LPE O-16:0

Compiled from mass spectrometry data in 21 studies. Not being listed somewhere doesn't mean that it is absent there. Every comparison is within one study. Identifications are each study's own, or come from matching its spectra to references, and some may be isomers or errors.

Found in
blood serum (Mus musculus)  2 studies
liver (Bos grunniens)  1 study
visceral mass (Corbicula fluminea)  1 study
hepatopancreas (Eriocheir sinensis)  1 study
blood serum (Felis catus)  1 study
jejunal contents (Gallus gallus)  1 study
semen (Homo sapiens)  1 study
colorectal tumor (Homo sapiens)  1 study
blood serum (Homo sapiens)  1 study
DLD-1 cells (Homo sapiens)  1 study
lung (Homo sapiens)  1 study
blood plasma (Homo sapiens)  1 study
colon (Macaca fascicularis)  1 study
oral squamous cell carcinoma (Mus musculus)  1 study
liver (Mus musculus)  1 study
subcutaneous adipose tissue (Mus musculus)  1 study
testis (Mus musculus)  1 study
blood serum (Rattus norvegicus)  1 study
lung (Rattus norvegicus)  1 study
semen (Tursiops truncatus)  1 study
seminal plasma (Tursiops truncatus)  1 study

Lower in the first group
intratracheal LPS (8 h) vs saline, in serum of male C57BL/6 mice: 2.2-fold (n=5)